## Metabolites detected in colonic contents of weaned piglets by positive-mode LC-MS

Weaned piglets were kept as unchallenged controls, challenged with enterotoxigenic Escherichia coli K88, or given dietary quercetin before the same challenge, and their colonic contents were sampled after euthanasia. Quercetin is a plant flavonoid with anti-inflammatory and antioxidant activity, and ETEC K88 is an intestinal pathogen that causes post-weaning diarrhoea in pigs. Extracts were profiled by untargeted reverse-phase LC-MS/MS in positive ion mode, with names pooled across all animals.

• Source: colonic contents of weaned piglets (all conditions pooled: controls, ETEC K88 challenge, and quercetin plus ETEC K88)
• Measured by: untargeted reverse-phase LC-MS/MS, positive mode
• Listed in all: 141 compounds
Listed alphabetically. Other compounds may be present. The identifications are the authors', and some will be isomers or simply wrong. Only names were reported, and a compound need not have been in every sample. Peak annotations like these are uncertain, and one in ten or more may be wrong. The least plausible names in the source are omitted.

• 12,13-DiHOME
• 13-OxoODE
• 3,6,7-Trihydroxycholanoic acid
• 5-Aminovaleric acid betaine
• 5-Hydroxyindoleacetic acid
• Adenine
• Adenosine
• Ala-Glu
• Ala-Leu
• Ala-Met
• Ala-Phe
• Ala-Pro
• Ala-Trp
• Ala-Val
• Arginine
• Asn-Leu
• Asn-Phe
• Aspartic acid
• Biliverdin
• Biotin
• CAR 16:0
• CAR 18:0
• CAR 18:1
• CAR 18:2
• CAR 4:0
• CAR 5:0
• Carnitine
• Cholesterol
• Choline
• Citrulline
• Creatine
• Creatinine
• Deoxyadenosine
• Deoxycarnitine
• Deoxycholic acid
• Equol
• Ferulic acid
• gamma-Glu-Leu
• Glu-Leu
• Glu-Val
• Glutamic acid
• Glutamine
• Gly-Ile
• Gly-Leu
• Gly-Phe
• Gly-Pro
• Gly-Tyr
• Gly-Val
• Guanine
• Histamine
• Ile-Ala
• Ile-Glu
• Ile-Ile
• Ile-Phe
• Ile-Val
• Imidazolepropionic acid
• Indole-3-acetic acid
• Indole-3-carboxaldehyde
• Indole-3-propionic acid
• Indolelactic acid
• Isoleucine
• Leu-Gly
• Leu-Trp
• LPC
• LPC 15:0
• LPC 16:0
• LPC 16:1
• LPC 17:0
• LPC 18:0
• LPC 18:1
• LPC 20:4
• LPC O-16:0
• LPE 16:1
• LPE 18:0
• LPE 18:1
• LPE 18:2
• Lys-Ile
• Lysine
• Methionine
• MG 16:0
• MG 18:1
• MG 18:2
• N-Acetylglutamic acid
• N-Acetylmuramic acid
• N-Acetylornithine
• N-Acetylputrescine
• N6,N6,N6-Trimethyllysine
• N6-Acetyllysine
• Nicotinic acid
• Ornithine
• Palmitamide
• Palmitoylethanolamide
• Pantothenic acid
• Phe-Gly
• Phe-Ile
• Phe-Pro
• Phe-Val
• Phenethylamine
• Phytosphingosine
• Pro-Leu
• Pro-Val
• Proline
• Putrescine
• Pyroglutamylvaline
• Quercetin
• Riboflavin
• Ser-Ile
• Ser-Leu
• Ser-Phe
• Ser-Val
• Serine
• Serotonin
• Soyasaponin I
• SPB 16:0;O2
• Spermidine
• Sphinganine
• Sphingosine
• Taurine
• Taurochenodeoxycholic acid
• Thiamine
• Thr-Leu
• Thr-Phe
• Thr-Pro
• Thr-Val
• Threonine
• Thymine
• Trigonelline
• Tryptamine
• Tyr-Pro
• Uracil
• Urobilin
• Urocanic acid
• Val-Glu
• Val-Leu
• Val-Lys
• Val-Phe
• Val-Pro
• Val-Tyr
• Val-Val
• Valine
• Xanthurenic acid

Many short dipeptides are present, as expected from ongoing protein digestion in the large intestine, together with acylcarnitines, lysophospholipids and monoacylglycerols. Microbial tryptophan products such as indole-3-propionic acid and indole-3-acetic acid occur alongside host amines like serotonin and histamine. Quercetin likely reflects the supplement fed to part of the animals, and equol and soyasaponin I point to soy in the diet.